Metabolites in blood plasma of healthy adult men measured by GC-MS

Blood plasma from healthy adult men, recruited as controls for a pilot metabolomics study of ulcerative colitis, was analysed by untargeted gas chromatography–mass spectrometry. Before injection, metabolites were derivatized by methoximation and trimethylsilylation. Only compounds whose identity was confirmed against standards or reference spectra and retention indices are included.

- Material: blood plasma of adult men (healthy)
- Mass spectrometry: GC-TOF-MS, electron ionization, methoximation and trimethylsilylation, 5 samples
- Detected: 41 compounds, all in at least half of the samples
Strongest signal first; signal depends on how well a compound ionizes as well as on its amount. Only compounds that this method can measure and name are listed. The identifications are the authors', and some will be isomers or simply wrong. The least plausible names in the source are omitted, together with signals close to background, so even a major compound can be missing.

- Urea
- Lactic acid
- Pyroglutamic acid
- Glycine
- Phosphate
- Alanine
- Valine
- Lysine
- Ketoleucine
- Proline
- 3-Hydroxybutyric acid
- Leucine
- Glycerol 3-phosphate
- Citric acid
- 2-Hydroxybutyric acid
- Caprylic acid
- Serine
- myo-Inositol
- Uric acid
- Isoleucine
- Glutamine
- Pyruvic acid
- Tyrosine
- Threonine
- Phenylalanine
- Ornithine
- Indolelactic acid
- Lauric acid
- Caproic acid
- Glyceric acid
- 3-Methyl-2-oxovaleric acid
- Methionine
- Cysteine
- Capric acid
- beta-Alanine
- 2-Aminobutyric acid
- Fumaric acid
- Aspartic acid
- Hypoxanthine
- S-Methylcysteine
- Asparagine

The most intense signals come from urea, lactic acid, pyroglutamic acid, glycine and phosphate, followed by alanine, valine and lysine. Pyroglutamic acid is partly an artefact of glutamine and glutamate cyclizing during preparation. Response differs between compounds in this method, so comparisons across rows are approximate.